# Plasma small molecules in human renal cell carcinoma with intact fumarate hydratase versus no-tumour controls

Plasma was taken from patients with renal cell carcinoma whose tumours retain fumarate hydratase, spanning clear cell, papillary and translocation subtypes. It was compared with plasma from age- and sex-matched adults without a tumour. Blood was drawn with no fasting requirement or set time of day, and polar and acidic metabolites were measured by high-pH HILIC mass spectrometry.

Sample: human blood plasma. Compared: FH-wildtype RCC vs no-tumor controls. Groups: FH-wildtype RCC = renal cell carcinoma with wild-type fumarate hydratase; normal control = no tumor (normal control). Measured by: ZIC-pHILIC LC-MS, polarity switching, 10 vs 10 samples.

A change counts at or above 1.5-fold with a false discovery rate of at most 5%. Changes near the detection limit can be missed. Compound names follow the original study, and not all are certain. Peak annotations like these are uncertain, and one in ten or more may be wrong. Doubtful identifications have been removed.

Of 68 compounds tested, none was higher and 3 lower in “FH-wildtype RCC” than in “normal control”.

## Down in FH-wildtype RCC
Metabolite,Fold,Same direction in
Pyruvic acid,2.5x,10/10
AMP,1.9x,10/10
Malic acid,1.5x,9/10

Pyruvic acid, AMP and malic acid are lower in the patients. All three are linked to energy metabolism but are also sensitive to how long blood stands before plasma is separated. The patients and the controls were recruited separately, so handling differences cannot be excluded.